Metabolites detected in mouse liver by untargeted negative-mode LC-MS in a diet and probiotic study

Mice were fed a normal or high-fat diet to induce hypercholesterolemia. Some high-fat-fed mice also received either the cholesterol-lowering drug lovastatin, which inhibits HMG-CoA reductase, or the lactic acid bacterium Pediococcus acidilactici Z123 by gavage. Liver extracts from all groups were profiled by untargeted reversed-phase LC-MS in negative ion mode, and the names listed cover all groups together.

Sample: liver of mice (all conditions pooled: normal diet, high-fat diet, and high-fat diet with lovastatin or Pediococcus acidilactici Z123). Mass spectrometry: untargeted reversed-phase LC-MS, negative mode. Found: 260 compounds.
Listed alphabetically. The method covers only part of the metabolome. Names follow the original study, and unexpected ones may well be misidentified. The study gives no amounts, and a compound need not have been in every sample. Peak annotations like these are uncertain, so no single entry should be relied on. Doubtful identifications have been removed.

• (R)-3-Aminoisobutyric acid
• 1-Methyladenosine
• 1-Methylguanosine
• 1-Methylhistamine
• 1-Methylnicotinamide
• 13-HODE
• 15-HETE
• 2-Aminoadipic acid
• 2-Aminobutyric acid
• 2-Hydroxy-3-methylbutyric acid
• 2-Hydroxyadipic acid
• 2-Hydroxybutyric acid
• 3-Hydroxy-3-methylglutaric acid
• 3-Hydroxyanthranilic acid
• 3-Hydroxybutyric acid
• 4'-Phosphopantothenic acid
• 4-Hydroxyproline
• 4-Pyridoxic acid
• 5'-Methylthioadenosine
• 5-Aminopentanoic acid
• 5-Hydroxyindoleacetic acid
• 5-Methyltetrahydrofolic acid
• 9-HODE
• Adenine
• Adenosine
• Adenylosuccinic acid
• ADMA
• ADP
• ADP-ribose
• Adrenic acid
• Ala-Ile
• Ala-Leu
• Ala-Phe
• Alanine
• Allantoin
• alpha-Muricholic acid
• AMP
• Arachidonic acid
• Argininosuccinic acid
• Ascorbic acid
• Asparagine
• Aspartic acid
• Betaine
• Biotin
• Capric acid
• CAR 16:0
• CAR 16:1
• CAR 18:1
• CAR 2:0
• CAR 3:0
• CAR 4:0
• CAR 4:0;OH
• Carnitine
• Choline
• Citric acid
• Citrulline
• CMP
• Creatine
• Cystathionine
• Cysteine-glutathione disulfide
• Cytidine
• Daidzein
• dAMP
• dCMP
• Deoxyuridine
• DG 18:0_20:4
• dGMP
• Dihomo-gamma-linolenic acid
• Dihydroorotic acid
• Dimethylglycine
• Docosahexaenoic acid
• Docosapentaenoic acid
• EPA
• FA 20:2
• FAD
• FMN
• Formiminoglutamic acid
• Fructose 6-phosphate
• Fumaric acid
• gamma-Glu-Ala
• gamma-Glu-Cys
• gamma-Glu-Gln
• gamma-Glu-Glu
• gamma-Glu-Gly
• gamma-Glu-Leu
• gamma-Glu-Phe
• gamma-Glu-Val
• Genistein
• Glucose
• Glucuronic acid
• Glutamic acid
• Glutamine
• Glutaric acid
• Glutarylcarnitine
• Glutathione disulfide
• Glyceric acid
• Glycerol 3-phosphate
• Glycerophosphocholine
• Glycerophosphoethanolamine
• Glycerophosphoinositol
• GMP
• Guanine
• Guanosine
• Heptadecanoic acid
• Hippuric acid
• Histidine
• Hypoxanthine
• IMP
• Indole-3-acetic acid
• Indolelactic acid
• Indoxyl sulfate
• Inosine
• Isovalerylglycine
• Kynurenic acid
• Kynurenine
• Lauric acid
• Lignoceric acid
• Linoleic acid
• LPA 16:0
• LPA 18:1
• LPA 20:4
• LPA 22:6
• LPC 14:0
• LPC 15:0
• LPC 16:0
• LPC 16:1
• LPC 17:0
• LPC 18:0
• LPC 18:1
• LPC 18:2
• LPC 20:0
• LPC 20:1
• LPC 20:2
• LPC 20:3
• LPC 20:4
• LPC 20:5
• LPC 22:4
• LPC 22:6
• LPC O-18:0
• LPC P-18:0
• LPE 16:0
• LPE 16:1
• LPE 17:0
• LPE 18:0
• LPE 18:1
• LPE 18:2
• LPE 18:3
• LPE 20:1
• LPE 20:3
• LPE 20:4
• LPE 20:5
• LPE 22:4
• LPE 22:5
• LPE 22:6
• LPE P-18:0
• LPG 16:0
• LPG 18:0
• LPG 18:1
• LPI 16:0
• LPI 18:0
• LPI 18:1
• LPI 20:4
• LPS 18:0
• LPS 18:1
• Lys-Gly
• Malic acid
• Methionine sulfoxide
• Methylmalonic acid
• Myristic acid
• N-Acetylaspartic acid
• N-Acetylgalactosamine
• N-Acetylglucosamine 6-phosphate
• N-Acetylglutamic acid
• N-Acetylneuraminic acid
• N-Glycolylneuraminic acid
• Nicotinamide
• Nicotinic acid
• Nicotinic acid mononucleotide
• Ornithine
• Orotic acid
• p-Cresol sulfate
• Palmitoylethanolamide
• Pantetheine
• Pantetheine 4'-phosphate
• Pantothenic acid
• PC 16:0_16:0
• PC 16:0_18:1
• PC 16:0_18:2
• PC 16:0_18:3
• PC 16:0_20:3
• PC 16:0_20:4
• PC 16:0_22:6
• PC 18:0_18:2
• PC 18:0_20:3
• PC 18:1_18:1
• PC 18:1_22:6
• PC 18:2_18:2
• PC 18:2_22:5
• PE 16:0_22:6
• PE 18:0_18:2
• PE 18:0_20:4
• PE 18:1_22:6
• PE 18:2_22:6
• Phenylalanine
• Phosphate
• Phosphocholine
• Phosphoenolpyruvic acid
• PI 18:0_20:4
• Pipecolic acid
• Pro-Hyp
• Proline
• PS 18:0_22:6
• Pseudouridine
• Pyridoxal 5'-phosphate
• Pyridoxine
• Pyroglutamic acid
• Riboflavin
• Ribose 5-phosphate
• S-Adenosylhomocysteine
• S-Adenosylmethionine
• Saccharopine
• Serine
• SM 18:1;O2/24:1
• Sphingosine
• Stearic acid
• Succinic acid
• Taurine
• Taurochenodeoxycholic acid
• Taurocholic acid
• Thiamine
• Thr-Ile
• Thr-Leu
• Thr-Phe
• Threonine
• Trp-Pro
• Trp-Val
• Tryptophan
• Tyr-Gly
• Tyr-Ile
• Tyr-Leu
• Tyr-Lys
• Tyrosine
• UDP-galactose
• UDP-glucose
• UDP-N-acetylglucosamine
• UMP
• Uric acid
• Uridine
• Urocanic acid
• Vaccenic acid
• Val-Ala
• Val-Glu
• Val-Ile
• Val-Leu
• Val-Lys
• Val-Phe
• Valine
• Xanthine
• Xanthosine
• Xanthurenic acid

The list looks like liver. It includes urea-cycle intermediates such as argininosuccinic acid, citrulline and ornithine, and taurine-conjugated bile acids alongside the rodent bile acid alpha-muricholic acid. The soy isoflavones daidzein and genistein most likely come from the chow, while indoxyl sulfate, p-cresol sulfate and hippuric acid are host conjugates of gut-microbial products.